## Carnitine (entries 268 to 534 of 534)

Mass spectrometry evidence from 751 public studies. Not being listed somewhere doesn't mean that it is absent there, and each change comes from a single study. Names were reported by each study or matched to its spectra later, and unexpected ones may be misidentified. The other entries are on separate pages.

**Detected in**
ascending aorta (Homo sapiens)	1 study
OVCAR-8 cells (Homo sapiens)	1 study
786-O cells (Homo sapiens)	1 study
corpus callosum (Homo sapiens)	1 study
PANC-1 cells (Homo sapiens)	1 study
SW1990 cells (Homo sapiens)	1 study
pancreas (Homo sapiens)	1 study
Panc 10.05 cells (Homo sapiens)	1 study
ISE6 cells (Ixodes scapularis)	1 study
ISE6 cells (Ixodes scapularis with Anaplasma phagocytophilum)	1 study
ISE6 cells (Ixodes scapularis with Borrelia burgdorferi)	1 study
ISE6 cells (Ixodes scapularis with Rickettsia buchneri)	1 study
promastigotes (Leishmania donovani)	1 study
promastigotes (Leishmania lainsoni)	1 study
axenic amastigotes (Leishmania lainsoni)	1 study
hemolymph plasma (Litopenaeus vannamei with Vibrio parahaemolyticus)	1 study
forewing (Lycorma delicatula)	1 study
anterior insular cortex (Macaca fascicularis)	1 study
parietal cortex (Macaca fascicularis)	1 study
primary visual cortex (Macaca fascicularis)	1 study
colon (Macaca fascicularis)	1 study
blood plasma (Macaca fascicularis with Plasmodium knowlesi)	1 study
bone marrow plasma (Macaca fascicularis with Plasmodium knowlesi)	1 study
blood plasma (Macaca mulatta with Plasmodium coatneyi)	1 study
bone marrow plasma (Macaca mulatta with Plasmodium knowlesi)	1 study
urine (Macaca mulatta with Plasmodium knowlesi)	1 study
hemolymph (Macrobrachium rosenbergii)	1 study
hepatopancreas (Macrobrachium rosenbergii)	1 study
intestinal contents (Micropterus salmoides)	1 study
acute myeloid leukemia cells (Mus musculus)	1 study
bone marrow mesenchymal stromal cells (Mus musculus)	1 study
glioblastoma (Mus musculus)	1 study
chondrocytes (Mus musculus)	1 study
duodenal contents (Mus musculus)	1 study
jejunal contents (Mus musculus)	1 study
ileal contents (Mus musculus)	1 study
feces (Mus musculus with Romboutsia ilealis)	1 study
enthesis interstitial fluid (Mus musculus)	1 study
lung (Mus musculus with Aspergillus fumigatus)	1 study
brown adipocytes (Mus musculus)	1 study
sperm (Mus musculus)	1 study
hematopoietic stem cells (Mus musculus)	1 study
blood (Mus musculus)	1 study
dorsal skin (Mus musculus)	1 study
B16 cells (Mus musculus)	1 study
C2C12 cells (Mus musculus)	1 study
oral squamous cell carcinoma (Mus musculus)	1 study
femur (Mus musculus)	1 study
feces (Mus musculus with Rhizopus microsporus)	1 study
jejunum (Mus musculus)	1 study
medial prefrontal cortex (Mus musculus)	1 study
BV-2 cells (Mus musculus)	1 study
frontal lobe (Mus musculus)	1 study
skin wound (Mus musculus)	1 study
feces (Mus musculus with Limosilactobacillus fermentum)	1 study
4T1 tumor (Mus musculus)	1 study
KPC cells (Mus musculus)	1 study
MSIE cells (Mus musculus)	1 study
feces (Mus musculus with Saccharomyces boulardii)	1 study
MC3T3-E1 cells (Mus musculus)	1 study
left ventricle (Mus musculus)	1 study
liver tumor (Mus musculus)	1 study
CD4+ T cells (Mus musculus)	1 study
colorectal tumor (Mus musculus)	1 study
subcutaneous adipose tissue (Mus musculus)	1 study
colonic contents (Mus musculus)	1 study
gut contents (Mus musculus)	1 study
intestinal contents (Mus musculus with Escherichia coli)	1 study
NIH-3T3 cells (Mus musculus)	1 study
heart ventricle (Mus musculus)	1 study
lens (Mus musculus)	1 study
lens fiber cells (Mus musculus)	1 study
epididymal white adipose tissue (Mus musculus)	1 study
visceral white adipose tissue (Mus musculus)	1 study
CD8-positive T cells (Mus musculus)	1 study
embryonic stem cells (Mus musculus)	1 study
prostate (Mus musculus)	1 study
fetal serum (Mus musculus)	1 study
entorhinal cortex (Mus musculus)	1 study
primary visual cortex (Mus musculus)	1 study
embryonic fibroblasts (Mus musculus)	1 study
peritoneal macrophages (Mus musculus)	1 study
macrophages (Mus musculus)	1 study
striatum (Mus musculus)	1 study
articular cartilage (Mus musculus)	1 study
bone marrow stromal cells (Mus musculus)	1 study
bone marrow monocytes (Mus musculus)	1 study
Hoxb8-ER immortalized myeloid progenitors (Mus musculus)	1 study
post-larva (Mytilus edulis)	1 study
leaf (Oldenlandia corymbosa)	1 study
root (Oldenlandia corymbosa)	1 study
flower (Oldenlandia diffusa)	1 study
root (Oldenlandia diffusa)	1 study
stem (Oldenlandia diffusa)	1 study
blood serum (Oreochromis niloticus)	1 study
blood plasma (Oryctolagus cuniculus)	1 study
longissimus dorsi muscle (Oryctolagus cuniculus)	1 study
abdominal aorta (Oryctolagus cuniculus)	1 study
seed (Oryza sativa)	1 study
blood plasma (Ovis aries)	1 study
feces (Ovis aries)	1 study
rumen contents (Ovis aries)	1 study
longissimus dorsi muscle (Ovis aries)	1 study
milk (Ovis aries)	1 study
mycelium (Penicillium italicum)	1 study
mycelium (Pholiota adiposa)	1 study
cultured cells (Prymnesium polylepis)	1 study
cultured cells (Pseudo-nitzschia multistriata)	1 study
brain (Rattus norvegicus)	1 study
colon (Rattus norvegicus)	1 study
kidney (Rattus norvegicus)	1 study
myocardium (Rattus norvegicus)	1 study
trigeminal nucleus caudalis (Rattus norvegicus)	1 study
urine (Rattus norvegicus)	1 study
left ventricle (Rattus norvegicus)	1 study
INS-1 cells (Rattus norvegicus)	1 study
hepatocytes (Rattus norvegicus)	1 study
hippocampus (Rattus norvegicus)	1 study
CTX TNA2 cells (Rattus norvegicus)	1 study
NRK-49F cells (Rattus norvegicus)	1 study
gill (Scapharca subcrenata)	1 study
cultured cells (Schizosaccharomyces pombe)	1 study
intestine (Seriola dumerili)	1 study
midgut (Sesamia inferens)	1 study
liver (Silurus meridionalis)	1 study
intestinal contents (Siniperca chuatsi)	1 study
leaf (Solanum lycopersicum)	1 study
root tip (Solanum lycopersicum)	1 study
choanosome (Stryphnus fortis)	1 study
oocytes (Sus scrofa)	1 study
cecal content (Sus scrofa)	1 study
cervix (Sus scrofa)	1 study
endometrium (Sus scrofa)	1 study
colon contents (Sus scrofa)	1 study
jejunum (Sus scrofa)	1 study
placenta (Sus scrofa)	1 study
milk (Sus scrofa)	1 study
longissimus dorsi muscle (Sus scrofa)	1 study
liver (Sus scrofa)	1 study
ileum (Sus scrofa)	1 study
Sertoli cells (Sus scrofa)	1 study
pupa (Telenomus remus)	1 study
larva (Tenebrio molitor)	1 study
cultured cells (Thalassiosira pseudonana)	1 study
larva (Thitarodes xiaojinensis with Ophiocordyceps sinensis)	1 study
feces (Trachemys scripta elegans)	1 study
fruiting body (Tremella fuciformis)	1 study
mycelium (Verticillium dahliae)	1 study
leaf (Vitis vinifera)	1 study
choanosome (Weberella bursa)	1 study
salt marsh sediment (microbial community)	1 study
compost (microbial community)	1 study
forest soil (microbial community)	1 study
supragingival dental plaque (microbial community with Homo sapiens)	1 study
cecal microbiota culture (microbial community with Mus musculus)	1 study

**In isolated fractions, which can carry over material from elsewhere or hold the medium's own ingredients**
cultured cells, culture medium (Acinetobacter lwoffii)	1 study
cultured cells, culture medium (Akkermansia muciniphila)	1 study
cultured cells, culture medium (Aspergillus fumigatus)	1 study
root apoplastic fluid, culture medium (Brassica rapa with Pseudomonas sp.)	1 study
duodenum, mucus (Camelus bactrianus)	1 study
jejunum, mucus (Camelus bactrianus)	1 study
ileum, mucus (Camelus bactrianus)	1 study
cultured cells, culture medium (Coscinodiscus radiatus)	1 study
cultured cells, culture medium (Coscinodiscus radiatus with Marinobacter sp. CS1)	1 study
cultured cells, culture medium (Coscinodiscus radiatus with Mameliella sp. CS4)	1 study
culture medium (Enterobacter ludwigii)	1 study
cultured cells, culture medium (Enterococcus faecalis)	1 study
cultured cells, culture medium (Enterococcus faecium)	1 study
Ect1/E6E7 cells, culture medium (Homo sapiens)	1 study
Ect1/E6E7 cells, culture medium (Homo sapiens with Acinetobacter lwoffii)	1 study
urine, extracellular vesicles (Homo sapiens)	1 study
glioblastoma stem cells, culture medium (Homo sapiens)	1 study
glioblastoma stem cells, culture medium (Homo sapiens with Rattus norvegicus)	1 study
gastric cancer organoids, culture medium (Homo sapiens)	1 study
Caco-2 cells, culture medium (Homo sapiens)	1 study
HepG2 cells, culture medium (Homo sapiens)	1 study
HCE-T cells, culture medium (Homo sapiens)	1 study
red blood cells, erythrocytes (Homo sapiens)	1 study
hepatocytes, culture medium (Homo sapiens)	1 study
cultured cells, culture medium (Lacticaseibacillus rhamnosus)	1 study
bone marrow, blood plasma (Macaca mulatta with Plasmodium knowlesi)	1 study
MSIE cells, culture medium (Mus musculus)	1 study
brain organoids, culture medium (Rattus norvegicus)	1 study
cultured cells, culture medium (Streptomyces sp. HU2014)	1 study
cultured cells, culture medium (Trypanosoma congolense)	1 study
culture medium (Trypanosoma congolense)	1 study
seawater, dissolved fraction (microbial community)	1 study
sponge-associated seawater, dissolved organic matter (microbial community with Ircinia strobilina)	1 study
biological soil crust, soil water (microbial community)	1 study
anaerobic digester, supernatant (microbial community)	1 study

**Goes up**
high-dose shengxian decoction vs untreated, both with doxorubicin-induced heart failure [blood serum of Sprague Dawley rats]: 2.1-fold (n=8)
acoziborole-resistant (drug withdrawn 48 h) vs wild type, both without drug [cultured bloodstream-form Trypanosoma brucei Lister 427 cells]: 1.7-fold (n=4)
acoziborole-resistant vs wild type, both with acoziborole [cultured bloodstream-form Trypanosoma brucei Lister 427 cells]: 2.6-fold (n=4)
IFN-γ (overnight) vs unstimulated [bone marrow-derived macrophages from male C57BL/6 mice, differentiated with L929-conditioned medium]: 2.1-fold (n=4)
IFN-γ priming vs none, both LPS-stimulated [bone marrow-derived macrophages from male C57BL/6 mice, differentiated with L929-conditioned medium]: 1.8-fold (n=4)
broth after Fusobacterium mortiferum growth vs uninoculated broth [brain heart infusion broth culture medium of Fusobacterium mortiferum ATCC 25557]: 2.4-fold (n=4)
nitrogen stress vs nutrient replete [cultured cells of the raphidophyte Heterosigma akashiwo CCMP2393]: 2.1-fold (n=3)
nitrogen stress vs nutrient replete [cultured cells of the haptophyte Prymnesium (Chrysochromulina) polylepis CCMP1757]: 2.9-fold (n=3)
old vs young cells, both in control medium for 3 days [culture medium of the diatom Coscinodiscus radiatus RCC 7277 (extracellular metabolites)]: 3.3-fold (n=5)
saturating light vs low light, both cobalamin replete [cultures of the diatom Thalassiosira pseudonana CCMP1335]: 2.1-fold (n=3)
infants vs their mothers, 3 months postpartum [stool of human infants vs stool of postpartum mothers]: 2.8-fold (n=41)
cefoperazone in drinking water vs clean water [feces of mice]: 2.8-fold (n=5)
DSS-induced colitis vs untreated control [feces of adult C57BL/6J mice]: 5.5-fold (n=8)
3% DSS colitis (7 days) vs untreated control [feces of male BALB/c mice]: 5.4-fold (n=8)
inflammatory bowel disease vs healthy controls [human feces]: 6.6-fold (n=43)
antibiotic treatment vs untreated [feces of female C57BL/6J mice]: 3.5-fold (n=8)
hyperosmotic 380 mOsm vs 280 mOsm control (24 h) [human IOBA-NHC conjunctival epithelial cells]: 1.9-fold (n=5)
hyperosmotic 480 mOsm vs 280 mOsm control (24 h) [human IOBA-NHC conjunctival epithelial cells]: 1.7-fold (n=5)
esca scorched leaves vs healthy vines [leaves of field-grown Vitis vinifera 'Malvasia Fina' vines]: 1.5-fold (n=6)
esca scorched vs chlorotic leaves [leaves of field-grown Vitis vinifera 'Malvasia Fina' vines]: 1.8-fold (n=6)
NF2 knockout vs control sgRNA [human NCI-H2452 pleural mesothelioma cells]: 1.7-fold (n=6)
antibody staining plus FACS sorting vs direct pelleting [thioglycollate-elicited peritoneal macrophages from C57BL/6 mice]: quantified only in Stained and sorted (n=5)
kidney transplant recipients vs dialysis patients [renal cyst fluid from nephrectomized kidneys of patients with autosomal dominant polycystic kidney disease]: 6.5-fold (n=13)
10 vs 7 days after flowering, cultivar 9311 [developing grains of field-grown Oryza sativa]: 1.7-fold (n=4)
42 vs 28 days after flowering, cultivar Nipponbare [developing grains of field-grown Oryza sativa]: 1.8-fold (n=4)
42 vs 28 days after flowering, cultivar Qingfengai [developing grains of field-grown Oryza sativa]: 1.6-fold (n=4)
ultra-processed diet vs unprocessed diet (2 weeks each, crossover) [urine (spot and 24-h) of adults in an inpatient feeding trial]: 1.6-fold (n=20)
chronic kidney disease vs healthy [human urine]: 1.8-fold (n=9)

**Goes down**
stationary phase vs exponential phase, axenic amastigotes [axenic amastigotes of Leishmania lainsoni EGFP clone]: 2.4-fold (n=4)
potassium antimonyl tartrate (48 h) vs untreated exponential phase, axenic amastigotes [axenic amastigotes of Leishmania lainsoni EGFP clone]: 2.9-fold (n=4)
high-fat high-fructose diet vs basal diet (10 weeks) [blood plasma of male Sprague-Dawley rats]: 1.6-fold (n=6)
1 week of wheel-running exercise vs sedentary [blood plasma of C57BL/6 mice]: 4.8-fold (n=3)
anemia of chronic renal failure vs healthy controls [blood serum of adults]: 1.8-fold (n=20)
intratracheal LPS (8 h) vs saline [serum of male C57BL/6 mice]: 2.5-fold (n=5)
podophyllotoxin (20 mg/kg/day) vs control [serum of Sprague-Dawley rats]: 1.6-fold (n=7)
doxorubicin-induced heart failure vs healthy control [blood serum of Sprague Dawley rats]: 2.7-fold (n=8)
oxymatrine 160 mg/kg (8 weeks) vs untreated, both on high-fat diet [serum of Sprague-Dawley rats]: 1.6-fold (n=6)
high-fat diet vs control diet, both wild type [blood serum of 24-week-old FVB mice]: 1.6-fold (n=6)
calorie restriction (fasted overnight) vs ad libitum feeding (not fasted) [blood serum of 87-week-old female C57BL/6J mice]: 1.9-fold (n=8)
calorie restriction in two meals (fasted overnight) vs ad libitum feeding (not fasted) [blood serum of 87-week-old female C57BL/6J mice]: 1.6-fold (n=8)
OXPA (0.85 µM, 5 h) vs DMSO vehicle [cultured bloodstream-form Trypanosoma brucei brucei]: 2-fold (n=4)
creatine supplementation vs none, both LPS-stimulated in dialyzed-serum medium [LPS-stimulated bone marrow-derived dendritic cells of mice]: 2.7-fold (n=3)
embryonic day 19.5 vs 15.5 [brain of mouse embryos in late gestation]: 1.6-fold (n=6)
200 µM resveratrol (4 h) vs untreated [myotubes differentiated in culture from mouse C2C12 myoblasts]: 1.5-fold (n=3)
DSS-induced colitis vs healthy control [cecal contents of C57 mice]: 1.6-fold (n=8)
chronic restraint stress vs no stress [caecal contents of male rats]: 1.7-fold (n=6)
LPS+OVA airway inflammation vs PBS control, females [caecal contents of juvenile BALB/c mice]: 1.5-fold (n=5)
deeper than 1000 m (Labrador Sea Water) vs shallower than 1000 m (Irminger Current) [choanosome of the deep-sea sponge Geodia barretti from the Davis Strait]: 8-fold (n=5)
uric acid (6400 µmol/L, 48 h) vs MRS medium alone [conditioned MRS medium of Lacticaseibacillus rhamnosus M2b cultures]: 1.6-fold (n=6)
Marinobacter sp. CS1 filtrate vs control medium, young cells [cells of the diatom Coscinodiscus radiatus RCC 7277 (intracellular metabolites)]: 1.6-fold (n=5)
22-24 h vs 4-6 h after laying, dsGFP control embryos [embryos laid by blood-fed Anopheles gambiae females]: 1.6-fold (n=3)
12 months vs 6 months, vaginally delivered non-allergic infants [feces of human infants at risk of allergy]: 1.7-fold (n=39)
paeonol 100 mg/kg vs vehicle, both with 3% DSS colitis [feces of male BALB/c mice]: 5.4-fold (n=8)
black rice varieties vs red rice varieties [mature unmilled grains of Asian rice (Oryza sativa) varieties]: 2.8-fold (n=24)
myocardial ischemia-reperfusion (infarct border zone) vs sham [left ventricular myocardium of male C57BL/6J mice]: 2-fold (n=8)
high-fat diet vs chow, wild type at 10 months [heart ventricle tissue of mice]: 1.5-fold (n=6)
Buyang Huanwu decoction vs untreated, both after middle cerebral artery occlusion [hippocampus of male Sprague-Dawley rats]: 2.5-fold (n=8)
chloroquine (20 µM, 36 h) vs untreated [porcine immature Sertoli cells]: 2.1-fold (n=4)
Cx43 (GJA1) knockout vs wild type [human iPSC-derived cardiomyocytes (day 30 of differentiation)]: 2-fold (n=3)
unilateral ureteral obstruction (14 days) vs sham, Insig1 flox/flox controls [left kidneys of male C57BL/6J mice]: 1.5-fold (n=5)
CcPmk1 deletion vs wild type [mycelium of Cytospora chrysosperma strain CFCC 89981 grown 2 days in potato dextrose broth with sterilized poplar branches]: 4.4-fold (n=5)
FACS sorting vs directly pelleted [thioglycollate-elicited peritoneal macrophages of 12-week-old C57BL/6 mice]: 2.7-fold (n=5)
antibody staining plus FACS sorting vs directly pelleted [thioglycollate-elicited peritoneal macrophages of 12-week-old C57BL/6 mice]: 9.3-fold (n=5)
stationary phase vs exponential phase, promastigotes [promastigotes of Leishmania lainsoni EGFP clone]: 3.4-fold (n=4)
potassium antimonyl tartrate (48 h) vs untreated exponential phase, promastigotes [promastigotes of Leishmania lainsoni EGFP clone]: 4.3-fold (n=3)
BCR knockout vs wild type, both with oligomycin (1 µM overnight) [human Ramos Burkitt lymphoma cells]: 2.5-fold (n=4)
DMXAA (6 h) vs unstimulated [mouse RAW 264.7 macrophage cells]: 2.4-fold (n=3)
DMXAA (16 h) vs unstimulated [mouse RAW 264.7 macrophage cells]: 3.1-fold (n=3)
acute wound edge day 1 vs unwounded skin [skin biopsies from the lower leg of older human adults]: 1.5-fold (n=13)
acute wound edge day 7 vs unwounded skin [skin biopsies from the lower leg of older human adults]: 1.8-fold (n=13)
JTC801 (3.5 µM, 12 h) vs untreated [human SW1990 pancreatic cancer cells]: 1.6-fold (n=6)

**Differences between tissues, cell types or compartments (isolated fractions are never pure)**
flower vs leaf [Oldenlandia diffusa]: 1.6-fold higher (n=6)
fruit vs flower [Oldenlandia diffusa]: 2-fold lower (n=6)
leaf vs root [Oldenlandia corymbosa]: 11-fold lower (n=6)
leaf vs root [Oldenlandia diffusa]: 32-fold lower (n=6)
stem vs root [Oldenlandia corymbosa]: 27-fold lower (n=6)
stem vs root [Oldenlandia diffusa]: 5.4-fold lower (n=6)